## Metabolites in FACS-sorted extracellular vesicles from the diatom Coscinodiscus radiatus

Aged cells of the bloom-forming marine diatom Coscinodiscus radiatus release extracellular vesicles when transferred back into fresh nutrient medium. The study proposes that these vesicles export reactive oxygen species and harmful metabolites, helping the old cells resume division. Vesicles were collected two days after transfer, stained with the ROS-sensitive dye CDCFDA, and sorted by flow cytometry on chlorophyll and dye fluorescence before extraction in methanol and LC-MS analysis.

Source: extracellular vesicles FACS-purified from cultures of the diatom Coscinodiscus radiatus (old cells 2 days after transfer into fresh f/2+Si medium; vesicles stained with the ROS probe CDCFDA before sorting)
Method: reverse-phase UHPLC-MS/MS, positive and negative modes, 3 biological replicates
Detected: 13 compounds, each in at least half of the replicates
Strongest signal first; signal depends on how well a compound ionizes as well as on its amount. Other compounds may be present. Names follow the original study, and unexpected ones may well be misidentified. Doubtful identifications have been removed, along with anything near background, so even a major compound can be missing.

| Rank | Molecule |
| --- | --- |
| 1 | Dimethylsulfoniopropionate |
| 2 | Choline |
| 3 | Leucine |
| 4 | CAR 2:0 |
| 5 | 2,3-Dihydroxypropane-1-sulfonic acid |
| 6 | Phenylalanine |
| 7 | Tyrosine |
| 8 | Glutamic acid |
| 9 | Arginine |
| 10 | Adenosine |
| 11 | Methionine |
| 12 | Spermidine |
| 13 | Methionine sulfoxide |

Dimethylsulfoniopropionate, an osmolyte common in marine algae, leads the list, and 2,3-dihydroxypropane-1-sulfonate, a sulfonate made by diatoms, is also among the top compounds. Methionine, methionine sulfoxide and spermidine, which belong to the methionine cycle and polyamine pathway that the study links to algal aging, rank lower. Sorted droplets also carry some of the surrounding culture supernatant.